## Tartronic acid

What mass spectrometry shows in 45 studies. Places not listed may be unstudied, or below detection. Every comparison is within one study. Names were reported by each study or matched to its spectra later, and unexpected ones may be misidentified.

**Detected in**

blood plasma (Homo sapiens): 13 studies
blood serum (Mus musculus): 7 studies
blood serum (Homo sapiens): 5 studies
urine (Homo sapiens): 2 studies
feces (Homo sapiens): 2 studies
breast milk (Homo sapiens): 2 studies
blood plasma (Mus musculus): 2 studies
liver (Mus musculus): 2 studies
leaf (Amaranthus caudatus): 1 study
leaf (Amaranthus cruentus): 1 study
leaf (Amaranthus hypochondriacus): 1 study
bronchial epithelial lining fluid (Homo sapiens): 1 study
skin (Homo sapiens): 1 study
patient-derived xenograft tumor (Homo sapiens with Mus musculus): 1 study
breast tumor (Homo sapiens): 1 study
meconium (Homo sapiens): 1 study
glioblastoma xenograft (Homo sapiens with Mus musculus): 1 study
pancreas (Homo sapiens): 1 study
seed (Medicago truncatula): 1 study
gastrocnemius muscle (Mus musculus): 1 study
lung (Mus musculus): 1 study
epididymal white adipose tissue (Mus musculus): 1 study
visceral white adipose tissue (Mus musculus): 1 study
prostate (Mus musculus): 1 study
placenta (Mus musculus): 1 study
fetal serum (Mus musculus): 1 study
urine (Mus musculus): 1 study
striatum (Mus musculus): 1 study
heart (Mus musculus): 1 study
grain (Oryza sativa): 1 study
cecal content (Rattus norvegicus): 1 study
blood serum (Rattus norvegicus): 1 study

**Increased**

feces of female C57BL/6J mice; antibiotic treatment vs untreated: quantified only in antibiotics (n=8)
mature unmilled grains of Asian rice (Oryza sativa) varieties; black rice varieties vs brown rice varieties: 2x (n=4)
mature unmilled grains of Asian rice (Oryza sativa) varieties; red rice varieties vs brown rice varieties: 1.5x (n=4)
skin biopsies from the lower leg of older human adults; chronic venous ulcer edge vs unwounded skin: 1.7x (n=9)

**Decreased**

fasting blood plasma of adults in an inpatient feeding trial; ultra-processed diet vs unprocessed diet (2 weeks each, crossover): 1.8x (n=20)
EDTA blood plasma of adults; acute GvHD onset vs no GvHD, both after allogeneic stem cell transplant: 2.8x (n=12)
EDTA blood plasma of adults; transplant recipients at acute GvHD onset vs healthy sibling donors: 2.3x (n=12)
urine (spot and 24-h) of adults in an inpatient feeding trial; ultra-processed diet vs unprocessed diet (2 weeks each, crossover): 3.2x (n=20)